**Metabolites detected in mycelium of the tea anthracnose fungus Glomerella cingulata**

Mycelium of Glomerella cingulata, the fungus behind tea anthracnose, was grown either untreated or with the fungicide bifemetstrobin at a dose inhibiting growth by about 30% for 24 hours. Its metabolites were then profiled by reverse-phase liquid chromatography and high-resolution mass spectrometry. Bifemetstrobin belongs to the strobilurin class, whose members usually block mitochondrial respiration at complex III. This study, however, nominates an amine oxidase as a candidate target of bifemetstrobin, based on binding assays. This list merges the compounds identified across both conditions and gives no amounts.

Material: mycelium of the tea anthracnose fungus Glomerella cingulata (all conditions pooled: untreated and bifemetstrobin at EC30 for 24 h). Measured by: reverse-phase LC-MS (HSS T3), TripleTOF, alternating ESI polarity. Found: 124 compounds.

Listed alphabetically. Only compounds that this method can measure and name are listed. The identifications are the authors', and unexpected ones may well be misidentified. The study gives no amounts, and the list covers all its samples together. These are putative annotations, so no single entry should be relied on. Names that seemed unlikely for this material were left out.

- 1-Methylguanosine
- 2-Hydroxyglutaric acid
- 2-Isopropylmalic acid
- 2-Oxoglutaric acid
- 3'-AMP
- 3-Hydroxy-3-methylglutaric acid
- 3-Methyl-2-oxobutanoic acid
- 3-Phosphoglyceric acid
- 5'-Methylthioadenosine
- Adenosine
- ADP
- ADP-ribose
- Ala-Phe
- Alanine
- AMP
- Arginine
- Aspartic acid
- Carnitine
- CDP
- CDP-ethanolamine
- Choline
- Choline sulfate
- Citric acid
- CMP
- Cyclo(Leu-Pro)
- Cyclo(Phe-Pro)
- dAMP
- Deoxyguanosine
- Dephospho-CoA
- DG 18:1_18:3
- Dihydroorotic acid
- Erythritol
- FA 18:2
- Fructose
- Fumaric acid
- GABA
- GDP
- GDP-mannose
- Gluconic acid
- Glucose 6-phosphate
- Glutamic acid
- Glutamine
- Glutathione
- Glutathione disulfide
- Gly-Ile
- Gly-Leu
- Gly-Pro
- Glyceric acid
- Glycerol 3-phosphate
- Glycerophosphoglycerol
- GMP
- Guanosine
- Ile-Ile
- IMP
- Inosine
- Inositol
- Isocitric acid
- Isoleucine
- Ketoleucine
- Kynurenine
- LPC 16:0
- LPC 16:1
- LPC 18:0
- LPC 18:1
- LPC 18:2
- LPE 16:0
- LPE 18:0
- LPE 18:1
- Malic acid
- Mannitol
- Methionine
- NAD+
- Nicotinic acid
- O-Acetylhomoserine
- Ornithine
- PA 16:0_18:3
- PA 18:0_18:2
- PA 18:1_18:2
- PA 18:2_18:2
- PA 18:2_18:3
- PA 18:3_18:3
- Pantothenic acid
- PC 18:3_18:3
- PE 16:0_18:1
- PE 16:0_18:3
- PE 18:2_18:2
- PE 18:2_18:3
- Phe-Leu
- Phe-Pro
- Phenylalanine
- Phenyllactic acid
- Phenylpyruvic acid
- Phytosphingosine
- Pipecolic acid
- Pro-Ile
- Pro-Phe
- Proline
- Pyroglutamic acid
- Pyrophosphate
- Pyruvic acid
- Riboflavin
- S-Adenosylhomocysteine
- S-Adenosylmethionine
- Saccharopine
- Sedoheptulose 7-phosphate
- Serine
- Sphinganine
- Succinic acid
- Thymidine
- Trehalose
- Trehalose 6-phosphate
- Trp-Pro
- Tryptophan
- Tyrosine
- UDP
- UDP-galactose
- UDP-glucose
- UDP-N-acetylglucosamine
- UMP
- Uridine
- Valine
- Xanthine
- Xanthosine 5'-monophosphate
- Xylulose 5-phosphate

Several hallmark fungal compounds appear: the storage and stress-protective sugars trehalose and trehalose 6-phosphate, the polyols mannitol and erythritol, and saccharopine, an intermediate of the fungal alpha-aminoadipate route to lysine. Nucleotide sugars used to build the cell wall and glycoproteins are also present, including UDP-glucose, UDP-N-acetylglucosamine and GDP-mannose. Because the list pools treated and untreated mycelium, it does not show which compounds come from which condition.